# Metabolite changes in the mouse heart after myocardial ischemia-reperfusion (reversed-phase, negative ion mode)

Male C57BL/6J mice underwent myocardial ischemia-reperfusion, in which a coronary artery is briefly blocked and then reopened, or a sham operation without occlusion. Infarct border zone tissue from injured hearts was compared with left ventricle from sham hearts, using a targeted reversed-phase panel in negative ion mode. Itaconic acid is made from the TCA-cycle intermediate cis-aconitate by the enzyme ACOD1 (IRG1), which is strongly induced in activated macrophages.

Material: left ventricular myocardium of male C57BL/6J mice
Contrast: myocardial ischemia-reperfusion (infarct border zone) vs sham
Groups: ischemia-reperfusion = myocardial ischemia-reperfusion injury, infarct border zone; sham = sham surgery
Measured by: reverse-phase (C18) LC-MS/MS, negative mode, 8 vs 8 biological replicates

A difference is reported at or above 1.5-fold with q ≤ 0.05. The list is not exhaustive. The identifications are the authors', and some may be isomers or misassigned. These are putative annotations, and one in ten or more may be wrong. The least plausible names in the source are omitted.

Of 125 compounds tested, 21 were higher and 24 lower in “ischemia-reperfusion” than in “sham”.

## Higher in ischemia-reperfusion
Taurochenodeoxycholic acid [23x, 8/8 agree]
Glutaric acid [4.4x, 8/8 agree]
dAMP [3.1x, 8/8 agree]
15-HETE [2.3x, 8/8 agree]
6-keto-Prostaglandin F1alpha [2.3x, 8/8 agree]
2-Phosphoglyceric acid [2.1x, 7/8 agree]
Orotic acid [2x, 7/8 agree]
8,9-EET [2x, 8/8 agree]
9-HETE [1.9x, 7/8 agree]
dUMP [1.9x, 7/8 agree]
Uracil [1.8x, 7/8 agree]
1,5-Anhydroglucitol [1.7x, 8/8 agree]
Xanthosine [1.7x, 8/8 agree]
Taurocholic acid [1.7x, 8/8 agree]
N-Acetylglucosamine 1-phosphate [1.6x, 8/8 agree]
Gluconic acid [1.6x, 8/8 agree]
FA 16:1 [1.6x, 8/8 agree]
Cysteine-glutathione disulfide [1.5x, 7/8 agree]
N-Acetylglutamic acid [1.5x, 8/8 agree]

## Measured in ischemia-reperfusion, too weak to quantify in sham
Itaconic acid [8/8 replicates]
Thiamine monophosphate [8/8 replicates]

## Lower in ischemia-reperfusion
PA 16:0_20:4 [7.9x, 7/8 agree]
Adenylosuccinic acid [4.1x, 6/8 agree]
S-Adenosylhomocysteine [3.6x, 8/8 agree]
Hexanoylglycine [2.8x, 8/8 agree]
Arginine [2.8x, 8/8 agree]
Ribulose 5-phosphate [2.5x, 8/8 agree]
Guanosine [2.3x, 8/8 agree]
3-Hydroxydecanoic acid [2.2x, 8/8 agree]
3-Hydroxydodecanoic acid [2x, 8/8 agree]
Arachidonic acid [2x, 8/8 agree]
NAD+ [1.9x, 8/8 agree]
FA 22:5 [1.9x, 8/8 agree]
Butyrylglycine [1.9x, 8/8 agree]
4-Pyridoxic acid [1.8x, 8/8 agree]
Biliverdin [1.8x, 8/8 agree]
Val-Lys [1.8x, 7/8 agree]
LPA 20:4 [1.7x, 6/8 agree]
LPE 18:2 [1.7x, 8/8 agree]
Phe-Ile [1.7x, 7/8 agree]
N6-Methyladenosine [1.7x, 8/8 agree]
LPE 16:0 [1.7x, 7/8 agree]
ADP-ribose [1.7x, 8/8 agree]
Carnosine [1.6x, 8/8 agree]
Pantothenic acid [1.6x, 8/8 agree]

Itaconic acid was detected only in injured hearts and not detected in sham hearts, in line with macrophage infiltration of the damaged zone. Arachidonic acid oxidation products rise, including 15-HETE, 9-HETE and 6-keto-prostaglandin F1alpha, while arachidonic acid, NAD+ and adenylosuccinic acid fall. The border zone contains blood and immune cells, so the large rise in taurochenodeoxycholic acid may reflect plasma leaking into damaged tissue.